== Small molecules in dried stem peels of kava (Piper methysticum) by GC-MS ==

Kava stems are normally discarded in traditional preparation, and stem peelings have been a concern as an adulterant of commercial kava. This sample is the outer peel of dried stems from noble cultivar Loa Leka plants grown in Fiji. Acetone extracts were trimethylsilylated and analysed by GC-MS with library-based annotation.

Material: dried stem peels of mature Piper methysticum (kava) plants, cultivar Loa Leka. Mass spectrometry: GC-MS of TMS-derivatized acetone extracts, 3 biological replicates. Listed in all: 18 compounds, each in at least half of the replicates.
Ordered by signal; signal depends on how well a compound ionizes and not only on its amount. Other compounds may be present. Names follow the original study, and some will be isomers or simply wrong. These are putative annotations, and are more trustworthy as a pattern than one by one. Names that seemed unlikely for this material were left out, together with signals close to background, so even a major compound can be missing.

1. Dihydrokavain
2. Dihydromethysticin
3. Yangonin
4. 11-Methoxytetrahydroyangonin
5. Pipermethystine
6. Bornyl cinnamate
7. Desmethoxyyangonin
8. Flavokawain A
9. Hydrocinnamic acid
10. Dihydroalatamide
11. Flavokawain B
12. 5,7-Dimethoxyflavanone
13. Palmitic acid
14. 1-(m-Methoxycinnamoyl)pyrrolidine
15. Squalene
16. Hispidin
17. 2',4-Dihydroxy-4',6'-dimethoxychalcone or Pinostrobin
18. 4',7-Di-O-methylnaringenin

Dihydrokavain rather than dihydromethysticin leads here, and 11-methoxytetrahydroyangonin is relatively prominent.